## PI 16:1_18:1

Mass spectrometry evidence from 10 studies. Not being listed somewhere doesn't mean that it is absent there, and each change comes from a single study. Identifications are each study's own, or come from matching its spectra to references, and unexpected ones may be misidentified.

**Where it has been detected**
embryo (Anopheles gambiae): 1 study
whole adult (Drosophila melanogaster): 1 study
LIM1215 cells (Homo sapiens): 1 study
NCI-H460 cells (Homo sapiens): 1 study
HEC-1-B cells (Homo sapiens): 1 study
Ramos cells (Homo sapiens): 1 study
saliva (Homo sapiens): 1 study
cultured cells (Komagataella phaffii): 1 study
cancer-associated adipocytes (Mus musculus): 1 study
skin (Mus musculus): 1 study

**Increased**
36-38 h vs 4-6 h after laying, dsGFP control embryos [embryos laid by blood-fed Anopheles gambiae females]: 19× (n=3)

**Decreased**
oligomycin (1 µM overnight) vs untreated, wild type [human Ramos Burkitt lymphoma cells]: 2× (n=4)